Ethephon versus water spray: positive-mode metabolites in main-stem shoot apices of melon (Cucumis melo cv. Yangjiaocui-QX)

Ethephon is a spray-applied compound that breaks down in plant tissue to release ethylene, the hormone that promotes female and bisexual flower development in cucurbits. Andromonoecious melon cultivars such as Yangjiaocui-QX normally form bisexual flowers only on lateral branches. Spraying the main-stem shoot apex with 200 ppm ethephon at the 4–6 internode stage induces bisexual flowers at roughly nodes 12–20 of the main stem. Shoot apices, with visible leaves removed, were pooled from several plants per sample and compared with water-sprayed controls by reversed-phase UHPLC-MS in positive ion mode.

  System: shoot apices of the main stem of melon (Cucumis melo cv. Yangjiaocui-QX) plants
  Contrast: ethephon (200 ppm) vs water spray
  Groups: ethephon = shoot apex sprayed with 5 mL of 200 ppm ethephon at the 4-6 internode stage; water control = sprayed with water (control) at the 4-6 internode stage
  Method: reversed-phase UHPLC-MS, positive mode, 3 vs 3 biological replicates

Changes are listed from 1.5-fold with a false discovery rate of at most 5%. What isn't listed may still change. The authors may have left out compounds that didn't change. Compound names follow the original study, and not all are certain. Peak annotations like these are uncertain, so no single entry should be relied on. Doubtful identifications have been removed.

Of 14 compounds tested, 1 was higher and 2 lower in “ethephon” than in “water control”.

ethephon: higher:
  Stachyose | 1.6x

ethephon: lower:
  4-Hydroxycinnamic acid | 1.8x
  Ala-Leu | 1.6x

Stachyose is a raffinose-family oligosaccharide and the main sugar that cucurbits transport in the phloem. 4-Hydroxycinnamic acid (p-coumaric acid) is an early phenylpropanoid intermediate downstream of phenylalanine ammonia-lyase, and its lower level after ethephon agrees with the authors' own report. The study does not say how long after spraying the apices were collected, so these differences cannot be tied to a specific stage of flower development.